# Metabolites in lead-exposed Populus × canescens roots inoculated with Paxillus involutus

Grey poplar (Populus × canescens) microcuttings were grown for six weeks in vitro on agar medium containing 0.75 mM lead nitrate. Next to each cutting was placed mycelium of the ectomycorrhizal fungus Paxillus involutus, an isolate that promotes poplar growth but colonizes only a small fraction of root tips, so most roots lack a fungal mantle. Whole root systems were extracted in methanol, silylated and profiled by GC-MS.

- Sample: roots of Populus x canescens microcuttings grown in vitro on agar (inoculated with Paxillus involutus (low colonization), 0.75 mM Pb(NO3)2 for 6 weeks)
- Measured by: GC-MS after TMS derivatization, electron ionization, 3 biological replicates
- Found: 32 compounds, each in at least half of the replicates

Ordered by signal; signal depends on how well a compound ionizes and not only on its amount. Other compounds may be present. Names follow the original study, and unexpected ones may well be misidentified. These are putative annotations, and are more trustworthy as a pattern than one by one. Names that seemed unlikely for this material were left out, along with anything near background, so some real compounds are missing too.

1. Succinic acid
2. Pyroglutamic acid
3. Stearic acid
4. Oxalic acid
5. myo-Inositol
6. Serine
7. Palmitic acid
8. Aspartic acid
9. Fructose
10. beta-Sitosterol
11. Alanine
12. Glucose
13. Glyceric acid
14. Xylose
15. Threonine
16. Asparagine
17. 4-Hydroxybenzoic acid
18. Mannitol
19. Tryptophan
20. Pyruvic acid
21. Fumaric acid or Maleic acid
22. Threonic acid
23. 2-Oxoglutaric acid
24. Glycolic acid
25. Glycerol
26. Galactinol
27. Gluconic acid
28. Linoleic acid
29. Benzoic acid
30. Linolenic acid
31. Catechol
32. Aconitic acid

Succinic acid, pyroglutamic acid, stearic acid and oxalic acid lead the list, and serine, aspartic acid, asparagine, threonine and tryptophan are also detected. Pyroglutamic acid can form partly from glutamine and glutamate during derivatization. Since only a few root tips are colonized, the material is mainly plant tissue, but some fungal hyphae will be included.